## TG 52:4

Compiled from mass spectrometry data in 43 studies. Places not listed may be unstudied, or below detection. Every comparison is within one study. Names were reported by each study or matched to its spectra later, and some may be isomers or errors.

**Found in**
blood plasma (Homo sapiens) [7 studies]
liver (Mus musculus) [2 studies]
whole body (Anopheles coluzzii with Plasmodium falciparum) [1 study]
seedling (Arabidopsis thaliana) [1 study]
young adult (Caenorhabditis elegans) [1 study]
adult (Caenorhabditis elegans) [1 study]
cultured cells (Chaetoceros tenuissimus) [1 study]
seed (Chenopodium album) [1 study]
seed (Chenopodium formosanum) [1 study]
seed (Chenopodium quinoa) [1 study]
blood plasma (Gadus morhua) [1 study]
Huh7 cells (Homo sapiens) [1 study]
HEK293T cells (Homo sapiens) [1 study]
skeletal muscle (Homo sapiens) [1 study]
heart left ventricle (Homo sapiens) [1 study]
neuroblastoma PDX-derived organoid cells (Homo sapiens) [1 study]
urine (Homo sapiens) [1 study]
breast milk (Homo sapiens) [1 study]
SH-SY5Y cells (Homo sapiens) [1 study]
saliva (Homo sapiens) [1 study]
blood serum (Homo sapiens) [1 study]
esophageal squamous cell carcinoma cells (Homo sapiens) [1 study]
OVCAR-8 cells (Homo sapiens) [1 study]
monocyte-derived macrophages (Homo sapiens with Mycobacterium tuberculosis) [1 study]
gastrocnemius muscle (Mus musculus) [1 study]
C2C12 cells (Mus musculus) [1 study]
heart (Mus musculus) [1 study]
inner ear (Mus musculus) [1 study]
blood plasma (Mus musculus) [1 study]
brown adipose tissue (Mus musculus) [1 study]
bone marrow-derived megakaryocytes (Mus musculus) [1 study]
cerebral cortex (Mus musculus) [1 study]
alveolar macrophages (Mus musculus) [1 study]
left ventricle (Papio anubis) [1 study]
liver (Rattus norvegicus) [1 study]
leaf (Solanum lycopersicum) [1 study]
fruit pericarp (Solanum lycopersicum) [1 study]
ocean water column (microbial community) [1 study]

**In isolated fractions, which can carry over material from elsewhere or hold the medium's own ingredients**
liver, microsomes (Gadus morhua) [1 study]
Huh7 cells, Golgi apparatus (Homo sapiens) [1 study]
blood plasma, very-low-density lipoproteins (Homo sapiens) [1 study]
brain, synaptic junctions (Mus musculus) [1 study]

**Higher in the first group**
blood plasma of male C57BL/6J background mice; high-fat diet vs chow, wild type: 1.5x (n=9)
blood plasma of male C57BL/6J background mice; high-fat diet vs chow, ob/ob: 3x (n=7)
megakaryocytes differentiated in culture with thrombopoietin from bone marrow cells of C57BL/6J mice; day 7 vs day 1 of megakaryocyte differentiation: 2.4x (n=3)
megakaryocytes from bone marrow of C57BL/6J mice; day 7 thrombopoietin culture vs freshly isolated day 0: 4x (n=3)
whole 11-day-old Arabidopsis thaliana seedlings grown on agar plates; ahp2,3,5 triple mutant vs wild type, without NaCl: 2.8x (n=5)
whole 11-day-old Arabidopsis thaliana seedlings grown on agar plates; arr1,10,12 triple mutant vs wild type, without NaCl: 1.9x (n=5)
whole 11-day-old Arabidopsis thaliana seedlings grown on agar plates; ahp2,3,5 triple mutant vs wild type, both 200 mM NaCl for 24 h: 2.3x (n=5)
whole 11-day-old Arabidopsis thaliana seedlings grown on agar plates; arr1,10,12 triple mutant vs wild type, both 200 mM NaCl for 24 h: 2.1x (n=5)

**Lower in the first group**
blood plasma of male C57BL/6J background mice; ob/ob vs wild type, both on chow diet: 3.5x (n=7)
blood plasma of male C57BL/6J background mice; ob/ob vs wild type, both on high-fat diet: 1.8x (n=9)
SV40 large T-immortalized mouse embryonic fibroblasts; A769662 (8 h) vs DMSO: 2.4x (n=3)
SV40 large T-immortalized mouse embryonic fibroblasts; A769662 plus erastin vs erastin alone (8 h): 1.8x (n=3)
SV40 large T-immortalized mouse embryonic fibroblasts; TOFA (8 h) vs DMSO: 4.1x (n=3)
SV40 large T-immortalized mouse embryonic fibroblasts; TOFA plus erastin vs erastin alone (8 h): 6.3x (n=3)
liver of high-fat-diet-fed Sprague Dawley rats; OPC-163493 2 mg/kg/day (2 weeks) vs vehicle, both on a high-fat diet: 2.7x (n=18)
liver of high-fat-diet-fed Sprague Dawley rats; OPC-163493 4 mg/kg/day (2 weeks) vs vehicle, both on a high-fat diet: 2.7x (n=18)
human OVCAR-8 ovarian carcinoma cells; MMD re-expression vs empty vector, both in MMD knockout: 1.5x (n=3)